== Metabolites of mock-infiltrated Arabidopsis Col-0 leaves at 24 hours (LC-MS, positive mode) ==

Leaves of 5-week-old wild-type Arabidopsis thaliana Col-0 plants grown in short days were infiltrated with 10 mM MgCl2 buffer as a mock treatment and harvested 24 hours later. Extracts were analysed by reverse-phase LC-MS in positive ion mode against an in-house library of authentic standards. These plants served as uninfected controls for a Pseudomonas syringae infection study.

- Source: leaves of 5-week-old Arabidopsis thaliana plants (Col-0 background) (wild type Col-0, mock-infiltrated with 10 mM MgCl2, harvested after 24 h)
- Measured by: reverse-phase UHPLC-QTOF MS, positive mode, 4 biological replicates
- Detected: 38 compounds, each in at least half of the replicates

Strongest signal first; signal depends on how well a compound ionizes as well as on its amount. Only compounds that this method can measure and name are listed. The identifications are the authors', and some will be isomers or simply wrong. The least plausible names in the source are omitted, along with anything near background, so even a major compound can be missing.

8-Methylsulfinyloctyl isothiocyanate; Kaempferitrin; Adenosine; Phenylalanine; Leucine; Proline; Kaempferol 3-(2''-rhamnosylgalactoside) 7-rhamnoside; Isoleucine; Pyroglutamic acid; Glutamic acid; Glutamine; Tyrosine; Guanosine; Uric acid; Threonine; Uracil; Succinyladenosine; Quercetin 3-[rhamnosyl-(1->2)-rhamnosyl-(1->6)-glucoside]; GABA; LPC 18:2; Sinapic acid; LPC 18:3; Ile-Leu; Xanthine; Citrulline; Phe-Ile; Ile-Ile; 5'-Methylthioadenosine.
Hypoxanthine; Asp-Leu; LPE 18:2; LPC 18:1; Arginine; Phe-Glu; Phe-Val; LPC 18:0; gamma-Glu-Leu; gamma-Glu-Ile.

8-Methylsulfinyloctyl isothiocyanate is a breakdown product of an aliphatic glucosinolate, which myrosinase releases once the tissue is disrupted. Kaempferol rhamnosides such as kaempferitrin are typical flavonol glycosides of Arabidopsis leaves. Free amino acids including phenylalanine, leucine and proline also rank near the top.